**2'-Fucosyllactose**

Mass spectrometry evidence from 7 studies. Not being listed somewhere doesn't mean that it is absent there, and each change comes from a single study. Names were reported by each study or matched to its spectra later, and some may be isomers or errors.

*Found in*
* breast milk (Homo sapiens) — 3 studies
* feces (Homo sapiens) — 2 studies
* colostrum (Homo sapiens) — 1 study
* milk (Homo sapiens) — 1 study